**Fecal polar metabolites at 6 months versus under 16 weeks in vaginally delivered, non-allergic human infants at risk of allergy**

The same infants, all at familial risk of allergy and exclusively breastfed for at least 16 weeks, were sampled before 16 weeks of age and again at 6 months. By 6 months many had begun complementary foods and some had started formula, so age and diet change together in this comparison. Polar metabolites in stool were measured by targeted LC-MS in positive ion mode.

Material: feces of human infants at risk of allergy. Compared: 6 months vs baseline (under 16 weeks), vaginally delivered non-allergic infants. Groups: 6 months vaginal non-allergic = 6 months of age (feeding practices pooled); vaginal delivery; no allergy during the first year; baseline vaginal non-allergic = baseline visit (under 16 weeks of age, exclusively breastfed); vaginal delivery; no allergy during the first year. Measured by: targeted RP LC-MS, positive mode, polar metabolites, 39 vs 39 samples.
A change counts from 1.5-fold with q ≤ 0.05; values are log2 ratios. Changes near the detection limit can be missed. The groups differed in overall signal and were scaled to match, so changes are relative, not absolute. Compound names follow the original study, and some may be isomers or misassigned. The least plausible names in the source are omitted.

Of 93 compounds tested, 6 were higher and 2 lower in “6 months vaginal non-allergic” than in “baseline vaginal non-allergic”.

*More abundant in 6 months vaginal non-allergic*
Name	Log2 ratio	Replicates agreeing
Pipecolic acid	+1.7	29/39
Ferulic acid	+1.7	28/32
gamma-Glu-Ala	+1.6	36/39
1-Methylxanthine	+1.3	31/39
Uracil	+1.0	32/39
gamma-Glu-Gln	+0.9	28/38

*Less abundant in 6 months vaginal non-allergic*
Metabolite	Log2 ratio	Replicates agreeing
Urea	-1.4	15/20
Caffeine	-0.7	32/38

Pipecolic acid, the plant phenolic ferulic acid, gamma-glutamyl dipeptides and 1-methylxanthine rise, while urea and caffeine fall. Because solid food introduction overlaps with this period, the changes cannot be credited to age alone.